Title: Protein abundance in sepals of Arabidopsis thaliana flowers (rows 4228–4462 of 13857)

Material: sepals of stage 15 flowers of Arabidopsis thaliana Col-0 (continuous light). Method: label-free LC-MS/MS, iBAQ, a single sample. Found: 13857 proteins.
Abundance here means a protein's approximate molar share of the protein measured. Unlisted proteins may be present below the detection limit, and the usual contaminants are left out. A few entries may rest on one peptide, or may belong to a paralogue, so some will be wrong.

gene name,protein name,abundance (ppm)
ECH,Golgi apparatus membrane protein-like protein ECHIDNA,21
At1g65900,Plant/protein,21
AT5G42090,,20
WHY2,"Single-stranded DNA-binding protein WHY2, mitochondrial",20
At1g16860,Uncharacterized membrane protein At1g16860,20
KO,"Ent-kaurene oxidase, chloroplastic",20
At4g22285,Ubiquitin C-terminal hydrolases superfamily protein,20
At5g58110,AT5g58110/k21l19_90,20
NIFU5,"NifU-like protein 5, mitochondrial",20
At5g11890,EMB3135,20
ARC6,"Protein ACCUMULATION AND REPLICATION OF CHLOROPLASTS 6, chloroplastic",20
HISN3,"1-(5-phosphoribosyl)-5-[(5-phosphoribosylamino)methylideneamino] imidazole-4-carboxamide isomerase HISN3, chloroplastic",20
ABCG22,ABC transporter G family member 22,20
NOI4,Protein NOI4,20
At5g15500,Ankyrin repeat family protein,20
At4g18465,Probable pre-mRNA-splicing factor ATP-dependent RNA helicase DEAH9,20
At5g15870,"glucan endo-1,3-beta-D-glucosidase",20
MAPDA,N6-mAMP deaminase,20
AT3G42850,,20
GLY1,"Glycerol-3-phosphate dehydrogenase [NAD(+)] 2, chloroplastic",20
UGT79B2,UDP-glycosyltransferase 79B2,20
MBF1B,Multiprotein-bridging factor 1b,20
At4g31130,(thale cress) hypothetical protein,20
BBD1,Bifunctional nuclease 1,20
MTV1,Protein MODIFIED TRANSPORT TO THE VACUOLE 1,20
SCL33,Serine/arginine-rich SC35-like splicing factor SCL33,20
INT4,Inositol transporter 4,20
ABCD1,ABC transporter D family member 1,20
AHL,"3',5'-bisphosphate nucleotidase AHL",20
AGD9,Probable ADP-ribosylation factor GTPase-activating protein AGD9,20
At2g38610,KH domain-containing protein At2g38610,20
PER41,Peroxidase 41,20
rpl33,Large ribosomal subunit protein bL33c,20
At1g09740,(thale cress) hypothetical protein,20
At3g13800,At3g13800,20
KEA2,"K(+) efflux antiporter 2, chloroplastic",20
At1g29840,Alpha/beta-Hydrolases superfamily protein,20
At3g14560,AT3g14560/MIE1_6,20
At3g58600,Adaptin ear-binding coat-associated protein 1 NECAP-1,20
AE7,Protein AE7,20
HAB1,Protein phosphatase 2C 16,20
SNF4,Sucrose nonfermenting 4-like protein,20
At4g30490,AFG1-like ATPase family protein,20
MS3,"5-methyltetrahydropteroyltriglutamate--homocysteine methyltransferase 3, chloroplastic",20
ESD4,Ubiquitin-like-specific protease ESD4,20
P4H10,Probable prolyl 4-hydroxylase 10,20
SAG21,"Protein SENESCENCE-ASSOCIATED GENE 21, mitochondrial",20
PPCS1,Phosphopantothenate--cysteine ligase 1,20
AT4G02120,,20
ATHB-9,Homeobox-leucine zipper protein ATHB-9,20
NSP2,Thiohydroximate-O-sulfate sulfur/sulfate-lyase (nitrile-forming) NSP2,20
COV1,Protein CONTINUOUS VASCULAR RING 1,20
TS2,"Threonine synthase 2, chloroplastic",20
PAT24,Protein S-acyltransferase 24,20
At5g16940,Carbon-sulfur lyase,20
DHDPS2,"4-hydroxy-tetrahydrodipicolinate synthase 2, chloroplastic",20
At1g31850,Probable methyltransferase PMT20,20
RTM2,Protein RESTRICTED TEV MOVEMENT 2,20
UGT79B3,UDP-glycosyltransferase 79B3,20
COG4,Conserved oligomeric Golgi complex subunit 4,20
ATARLB1,,20
COG7,Conserved oligomeric Golgi complex subunit 7,20
AT5G35430,,20
G6PD2,"Glucose-6-phosphate 1-dehydrogenase 2, chloroplastic",20
PIRL4,Plant intracellular Ras-group-related LRR protein 4,20
VPS26A,Vacuolar protein sorting-associated protein 26A,20
CYP97A3,"Protein LUTEIN DEFICIENT 5, chloroplastic",20
AAK6,Adenylate kinase isoenzyme 6 homolog,20
At3g15410,Leucine-rich repeat (LRR) family protein,20
At3g17350,non-specific serine/threonine protein kinase,20
XI-E,Myosin-11,20
At5g40190,RNA ligase/cyclic nucleotide phosphodiesterase family protein,20
At3g01800,"Ribosome-recycling factor, chloroplastic",20
SMU1,Suppressor of mec-8 and unc-52 protein homolog 1,20
KUA1,Transcription factor KUA1,20
DRP2A,Dynamin-2A,20
At2g47370,Calcium-dependent phosphotriesterase superfamily protein,20
At4g13720,Inosine triphosphate pyrophosphatase,20
At4g10100,Molybdopterin synthase sulfur carrier subunit,20
At5g03900,"Uncharacterized protein At5g03900, chloroplastic",20
AT4G16330,,20
At3g50270,HXXXD-type acyl-transferase family protein,20
ISA1,"Isoamylase 1, chloroplastic",20
At4g40042,Signal peptidase complex subunit 1,20
At2g24440,(thale cress) hypothetical protein,20
At5g16870,peptidyl-tRNA hydrolase,20
AT5G66860,,20
At5g48440,FAD-dependent oxidoreductase domain-containing protein 1,20
At5g11340,Acyl-CoA N-acyltransferases (NAT) superfamily protein,20
At2g39630,Nucleotide-diphospho-sugar transferases superfamily protein,20
RALFL17,Protein RALF-like 17,20
ACA4,"Calcium-transporting ATPase 4, plasma membrane-type",20
PRMT14,Probable histone-arginine methyltransferase 1.4,20
At2g16760,Calcium-dependent phosphotriesterase superfamily protein,20
At1g27190,Probable inactive receptor kinase At1g27190,20
TRM9,tRNA (carboxymethyluridine(34)-5-O)-methyltransferase,20
AT3G56010,,19
DMR6,Protein DOWNY MILDEW RESISTANCE 6,19
GAUT9,Probable galacturonosyltransferase 9,19
At1g13990,AT4g27310/M4I22_120,19
At3g10840,Alpha/beta-Hydrolases superfamily protein,19
At1g52270,Uncharacterized protein F19K6.11,19
At1g72880,AT1G72880 protein,19
At2g30880,Uncharacterized protein At2g30880,19
At3g16760,At3g16760,19
UMK1,Probable UMP-CMP kinase 1,19
SYP121,Syntaxin-121,19
At5g11910,Alpha/beta-Hydrolases superfamily protein,19
At5g14350,Pentatricopeptide repeat (PPR) superfamily protein,19
At4g08350,Putative transcription elongation factor SPT5 homolog 1,19
At1g72910,"Disease resistance protein, putative",19
At1g59600,ZCW7,19
BLH1,BEL1-like homeodomain protein 1,19
At1g80180,MAPK kinase substrate protein At1g80180,19
At1g16700,"NADH dehydrogenase [ubiquinone] iron-sulfur protein 8-B, mitochondrial",19
RGLG4,E3 ubiquitin-protein ligase RGLG4,19
GPAT6,Glycerol-3-phosphate 2-O-acyltransferase 6,19
GDPDL5,Glycerophosphodiester phosphodiesterase GDPDL5,19
GIF2,GRF1-interacting factor 2,19
EREL1,PX domain-containing protein EREL1,19
At5g13200,GEM-like protein 5,19
NIC2,Nicotinamidase 2,19
CBL3,Calcineurin B-like protein 3,19
DRT101,Phosphoacetylglucosamine mutase,19
RPS7,Small ribosomal subunit protein uS7m,19
PRA1B3,PRA1 family protein B3,19
At1g80940,F23A5.30 protein,19
BON2,Protein BONZAI 2,19
At3g13160,Small ribosomal subunit protein mS79 (rPPR3b),19
At4g04200,Signal peptidase complex subunit 2,19
At3g28720,(thale cress) hypothetical protein,19
At2g32500,At2g32500,19
CDS5,"Phosphatidate cytidylyltransferase 5, chloroplastic",19
MSRA3,Peptide methionine sulfoxide reductase A3,19
At3g50790,Putative LEA protein,19
At4g20460,Probable UDP-arabinose 4-epimerase 3,19
At2g36290,Alpha/beta-Hydrolases superfamily protein,19
At1g19500,Uncharacterized protein,19
BCAT4,Methionine aminotransferase BCAT4,19
LYM3,LysM domain-containing GPI-anchored protein 3,19
At4g26130,AT4g26130/F20B18_240,19
At1g03350,BSD domain-containing protein,19
EXO70C2,Exocyst complex component EXO70C2,19
CTF2B,,19
At1g04680,Probable pectate lyase 1,19
AL1,PHD finger protein ALFIN-LIKE 1,19
PHYB,Phytochrome B,19
MORF1,"Multiple organellar RNA editing factor 1, mitochondrial",19
At5g08180,H/ACA ribonucleoprotein complex subunit 2-like protein,19
At3g25680,SLH domain protein,19
At1g53400,AT1G53400 protein,19
MIA40,Mitochondrial intermembrane space import and assembly protein 40 homolog,19
RPN3B,26S proteasome non-ATPase regulatory subunit 3 homolog B,19
PDIL2-2,Protein disulfide-isomerase like 2-2,19
ACH2,Acyl-CoA hydrolase 2,19
IPMS2,"2-isopropylmalate synthase 2, chloroplastic",19
VSR7,Vacuolar-sorting receptor 7,19
SH3P2,SH3 domain-containing protein 2,19
SGT1A,Protein SGT1 homolog A,19
At3g22220,HAT transposon superfamily,19
CSN6B,COP9 signalosome complex subunit 6b,19
At3g47000,Glycosyl hydrolase family protein,19
LHT2,Lysine histidine transporter 2,19
AT4G15020,,19
At4g33540,Metallo-beta-lactamase family protein,19
At1g04780,(thale cress) hypothetical protein,19
ATJ13,Chaperone protein dnaJ 13,19
GASA6,Gibberellin-regulated protein 6,19
ARF8,Auxin response factor 8,19
SCL5,Scarecrow-like protein 5,19
At3g53650,Histone H2B.8,19
GLCNAC1PUT1,UDP-N-acetylglucosamine diphosphorylase 1,19
At2g32150,Haloacid dehalogenase-like hydrolase (HAD) superfamily protein,19
AHA4,"ATPase 4, plasma membrane-type",19
At5g13560,At5g13560,19
At1g62150,Mitochondrial transcription termination factor family protein,19
SCD1,DENN domain and WD repeat-containing protein SCD1,19
HDA19,Histone deacetylase 19,19
At5g58100,Transmembrane protein,19
CYP83B1,Cytochrome P450 83B1,19
YBEY,"Endoribonuclease YBEY, chloroplastic",19
At1g78210,Uncharacterized protein At1g78210,19
HPR3,Glyoxylate/hydroxypyruvate reductase HPR3,19
SYP61,Syntaxin-61,19
AT3G15690,,19
At1g80930,At1g80930/F23A5_23,19
At1g30760,Monolignol oxidoreductase AtBBE-like 13,19
At2g44230,At2g44230/F4I1.4,19
AOX4,"Ubiquinol oxidase 4, chloroplastic/chromoplastic",19
PAM68,"Protein PAM68, chloroplastic",19
UGT90A2,UDP-glycosyltransferase 90A2,19
At1g22800,"Putative methyltransferase At1g22800, mitochondrial",19
TBL38,,19
ICP55,"Intermediate cleaving peptidase 55, mitochondrial",19
UGT86A2,UDP-glycosyltransferase 86A2,19
APT2,Adenine phosphoribosyltransferase 2,19
At1g72690,At1g72690,19
At3g06410,Zinc finger CCCH domain-containing protein 34,19
At4g02360,T14P8.17,19
DER2.1,Derlin-2.1,19
RDL2,Probable cysteine protease RDL2,19
At2g15860,DUF7798 domain-containing protein,19
At4g37310,Cytochrome P450 like protein,19
At1g66520,"Methionyl-tRNA formyltransferase, mitochondrial",19
BIG,Auxin transport protein BIG,19
AGD8,Probable ADP-ribosylation factor GTPase-activating protein AGD8,19
At4g34412,At4g34412,19
At4g33110,S-adenosyl-L-methionine-dependent methyltransferases superfamily protein,19
At5g10050,3-oxoacyl-[acyl-carrier-protein] reductase,18
At5g27410,Branched-chain-amino-acid aminotransferase-like protein 2,18
LUH,Transcriptional corepressor LEUNIG_HOMOLOG,18
ISA2,"Isoamylase 2, chloroplastic",18
VIP1,Transcription factor VIP1,18
RECA,"DNA repair protein recA homolog 1, chloroplastic",18
NIC1,Nicotinamidase 1,18
PYRR,"Riboflavin biosynthesis protein PYRR, chloroplastic",18
SRP14,Signal recognition particle 14 kDa protein,18
PSRP6,Large ribosomal subunit protein cL38,18
SDH7A,"Succinate dehydrogenase subunit 7A, mitochondrial",18
At3g07570,Cytochrome b561 and DOMON domain-containing protein At3g07570,18
CIPK8,CBL-interacting serine/threonine-protein kinase 8,18
At5g02740,Uncharacterized protein At5g02740,18
At1g64880,S5 DRBM domain-containing protein,18
At5g06830,CDK5RAP3 protein homolog,18
LFR,Armadillo repeat-containing protein LFR,18
UBC5,Ubiquitin-conjugating enzyme E2 5,18
FOLB2,Dihydroneopterin aldolase 2,18
At4g02480,Uncharacterized protein At4g02480,18
PAS1,Peptidyl-prolyl cis-trans isomerase PASTICCINO1,18
MIK2,MDIS1-interacting receptor like kinase 2,18
HDA5,Histone deacetylase 5,18
CBP20,Nuclear cap-binding protein subunit 2,18
PMP22,Peroxisomal membrane protein PMP22,18
U2B'',U2 small nuclear ribonucleoprotein B'',18
AHA9,"ATPase 9, plasma membrane-type",18